== Metabolites identified in bovine MDBK kidney cells, uninfected and infected with bovine viral diarrhea virus ==

MDBK is a bovine kidney epithelial cell line widely used to grow bovine viral diarrhea virus, a pestivirus of the Flaviviridae family with an RNA genome. Cells were infected at a low multiplicity of infection, kept in low-serum medium for a further day, and then extracted for untargeted LC-MS profiling alongside uninfected cells. This list gathers the compounds named across both conditions, without amounts.

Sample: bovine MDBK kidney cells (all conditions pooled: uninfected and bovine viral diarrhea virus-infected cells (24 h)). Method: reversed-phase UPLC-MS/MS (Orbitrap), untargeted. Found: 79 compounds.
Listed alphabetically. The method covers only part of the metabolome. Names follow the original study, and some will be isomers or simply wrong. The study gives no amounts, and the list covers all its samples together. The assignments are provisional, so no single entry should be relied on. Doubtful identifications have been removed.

- 2'-Deoxyinosine
- 2-Oxoadipic acid
- 3-Hydroxy-3-methylglutaric acid
- 3-Hydroxybutyric acid
- 3-Phosphoglyceric acid
- 4-Hydroxyphenylpyruvic acid
- ADP
- Ala-Trp
- AMP
- Asn-Trp
- Asp-Ile
- ATP
- CDP
- Citric acid
- CMP-N-acetylneuraminic acid
- Coenzyme A
- FAD
- Folic acid
- Fumaric acid
- gamma-Glu-Phe
- gamma-Glu-Tyr
- gamma-Glu-Val
- GDP-fucose
- GDP-mannose
- Gln-Phe
- Gln-Tyr
- Glucose 1-phosphate
- Glutathione disulfide
- Gly-Glu
- Glycerol 3-phosphate
- Glycerophosphoethanolamine
- GMP
- Guanine
- Guanosine
- IMP
- Ketoleucine
- Leu-Ala
- Leu-Phe
- Leu-Tyr
- Leu-Val
- LPC 18:2
- LPE 14:0
- LPE 16:0
- LPE 16:1
- LPE 18:0
- LPE 18:2
- LPE 20:3
- LPE 20:4
- LPE 22:4
- LPE 22:5
- LPE 22:6
- LPG 18:1
- LPI 16:0
- LPI 20:4
- Malic acid
- Mannose 6-phosphate
- N-Acetylaspartic acid
- N-Acetylneuraminic acid
- NAD+
- NADP+
- Ophthalmic acid
- Pantothenic acid
- Phosphoenolpyruvic acid
- Pro-Leu
- Riboflavin
- Ribose 1-phosphate
- S1P
- Sedoheptulose 7-phosphate
- Taurine
- Thr-Leu
- Tyrosine
- UDP-galactose
- UDP-glucuronic acid
- UDP-N-acetylglucosamine
- UMP
- Uric acid
- Uridine
- Val-Phe
- Xanthine

The names cover central carbon metabolism (citrate, malate, fumarate, phosphoenolpyruvate, sedoheptulose 7-phosphate), purine and pyrimidine nucleotides with their breakdown products (xanthine, uric acid), and nucleotide sugars used in glycosylation such as UDP-N-acetylglucosamine, GDP-mannose and CMP-N-acetylneuraminic acid. Many lysophospholipids, mostly lysophosphatidylethanolamines, and short dipeptides also appear. Folic acid and riboflavin are components of the culture medium, so their presence may partly reflect uptake from it.